# Time course of cationic metabolites and amino acids in fission yeast during the first hour of nitrogen starvation

Wild-type Schizosaccharomyces pombe in EMM2 minimal medium was shifted into medium lacking ammonium chloride, its sole nitrogen source. Cells were sampled before the shift and after 15, 30 and 60 minutes, and metabolites were measured by positive-ion HILIC LC-MS. Fission yeast makes the antioxidant ergothioneine from histidine via hercynine and hercynylcysteine sulfoxide.

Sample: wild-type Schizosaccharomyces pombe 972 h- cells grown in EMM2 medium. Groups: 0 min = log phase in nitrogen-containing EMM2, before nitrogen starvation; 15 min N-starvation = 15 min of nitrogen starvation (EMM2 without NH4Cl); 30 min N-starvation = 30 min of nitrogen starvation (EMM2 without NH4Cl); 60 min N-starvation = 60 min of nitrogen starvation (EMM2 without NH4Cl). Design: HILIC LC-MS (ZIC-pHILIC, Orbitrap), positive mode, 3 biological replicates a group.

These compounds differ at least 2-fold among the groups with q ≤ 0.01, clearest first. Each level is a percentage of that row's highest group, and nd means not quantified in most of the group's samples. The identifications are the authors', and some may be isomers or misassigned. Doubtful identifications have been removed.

  S-(Hercyn-2-yl)cysteine S-oxide | 0 min = 1, 15 min N-starvation = 2, 30 min N-starvation = 9, 60 min N-starvation = 100
  Citrulline | 0 min = 100, 15 min N-starvation = 61, 30 min N-starvation = 28, 60 min N-starvation = 5
  Histidine | 0 min = 100, 15 min N-starvation = 91, 30 min N-starvation = 45, 60 min N-starvation = 8
  Glutamine | 0 min = 68, 15 min N-starvation = 100, 30 min N-starvation = 7, 60 min N-starvation = 5
  Cytidine | 0 min = 10, 15 min N-starvation = 13, 30 min N-starvation = 18, 60 min N-starvation = 100
  Ophthalmic acid | 0 min = 100, 15 min N-starvation = 86, 30 min N-starvation = 53, 60 min N-starvation = 13
  Glutamic acid | 0 min = 67, 15 min N-starvation = 100, 30 min N-starvation = 39, 60 min N-starvation = 11
  4-Guanidinobutanoic acid | 0 min = 10, 15 min N-starvation = 48, 30 min N-starvation = 56, 60 min N-starvation = 100
  N-Acetylarginine | 0 min = 18, 15 min N-starvation = 42, 30 min N-starvation = 100, 60 min N-starvation = 95
  Arginine | 0 min = 80, 15 min N-starvation = 100, 30 min N-starvation = 83, 60 min N-starvation = 18
  Aspartic acid | 0 min = 87, 15 min N-starvation = 100, 30 min N-starvation = 27, 60 min N-starvation = 10
  Succinylarginine | 0 min = 19, 15 min N-starvation = 100, 30 min N-starvation = 100, 60 min N-starvation = 19
  Ergothioneine | 0 min = 16, 15 min N-starvation = 38, 30 min N-starvation = 72, 60 min N-starvation = 100
  Glycerophosphocholine | 0 min = 100, 15 min N-starvation = 16, 30 min N-starvation = 19, 60 min N-starvation = 12
  Acetyl-CoA | 0 min = 100, 15 min N-starvation = 17, 30 min N-starvation = 24, 60 min N-starvation = 62
  Methionine | 0 min = 15, 15 min N-starvation = 100, 30 min N-starvation = 54, 60 min N-starvation = 47
  S-Adenosylhomocysteine | 0 min = 100, 15 min N-starvation = 100, 30 min N-starvation = 72, 60 min N-starvation = 26
  Phenylalanine | 0 min = 69, 15 min N-starvation = 100, 30 min N-starvation = 43, 60 min N-starvation = 27
  Saccharopine | 0 min = 35, 15 min N-starvation = 92, 30 min N-starvation = 100, 60 min N-starvation = 48
  Tyrosine | 0 min = 94, 15 min N-starvation = 100, 30 min N-starvation = 52, 60 min N-starvation = 31
  Trimethyllysine | 0 min = 39, 15 min N-starvation = 74, 30 min N-starvation = 83, 60 min N-starvation = 100
  Biotin | 0 min = 37, 15 min N-starvation = 93, 30 min N-starvation = 88, 60 min N-starvation = 100
  Tryptophan | 0 min = 100, 15 min N-starvation = 76, 30 min N-starvation = 40, 60 min N-starvation = 47
  Adenine | 0 min = 35, 15 min N-starvation = 94, 30 min N-starvation = 100, 60 min N-starvation = 85
  NADH | 0 min = 65, 15 min N-starvation = 35, 30 min N-starvation = 55, 60 min N-starvation = 100
  Dimethyllysine | 0 min = 49, 15 min N-starvation = 69, 30 min N-starvation = 88, 60 min N-starvation = 100

Hercynylcysteine sulfoxide, the precursor of ergothioneine, is low until 30 minutes and then peaks sharply at 60 minutes. Ergothioneine itself rises steadily over the hour. Many free amino acids fall, including histidine, citrulline, glutamine and aspartate, with glutamine collapsing between 15 and 30 minutes.